Title: 2-Hydroxyvaleric acid

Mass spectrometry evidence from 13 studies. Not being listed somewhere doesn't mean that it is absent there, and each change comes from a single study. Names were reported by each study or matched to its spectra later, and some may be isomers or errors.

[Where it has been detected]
feces (Homo sapiens) | 4 studies
blood serum (Homo sapiens) | 2 studies
feces (Mus musculus) | 2 studies
feces (Bos taurus) | 1 study
rectal contents (Capra hircus) | 1 study
cecal contents (Mus musculus) | 1 study
kidney (Mus musculus) | 1 study
grassland soil (microbial community) | 1 study

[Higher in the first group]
infants vs their mothers, 3 months postpartum [stool of human infants vs stool of postpartum mothers]: 1.9x (n=41)